# Negative-mode lipids of uninfected Emiliania huxleyi BOF92 cultures

Emiliania huxleyi is a calcifying marine haptophyte (a coccolithophore) whose blooms are often ended by infection with a large double-stranded DNA coccolithovirus, EhV. Exponentially growing cultures of strain BOF92 were harvested at the moment of inoculation with EhV99B1, before infection took effect, and their lipids were extracted and profiled by reverse-phase liquid chromatography–mass spectrometry in negative ion mode, which favours free fatty acids and anionic phospholipids.

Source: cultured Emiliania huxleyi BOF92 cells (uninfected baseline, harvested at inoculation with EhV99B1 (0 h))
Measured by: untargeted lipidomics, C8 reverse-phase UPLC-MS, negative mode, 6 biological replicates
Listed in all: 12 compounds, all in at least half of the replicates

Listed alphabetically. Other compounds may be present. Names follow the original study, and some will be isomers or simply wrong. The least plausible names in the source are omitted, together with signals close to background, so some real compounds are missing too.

FA 16:1
FA 18:1
FA 18:2
FA 18:3
FA 18:4
FA 20:5
FA 22:6
Palmitic acid
PG 16:0_16:1
PG 16:1_16:1
PG 16:1_20:5
Stearic acid

Besides the common saturated palmitic and stearic acids, the free fatty acids detected include the polyunsaturated 18:3, 18:4, 20:5 and 22:6 chains that are typical of haptophyte algae. The phosphatidylglycerols carry 16:0, 16:1 and 20:5 chains; in photosynthetic cells this class is largely a thylakoid membrane lipid.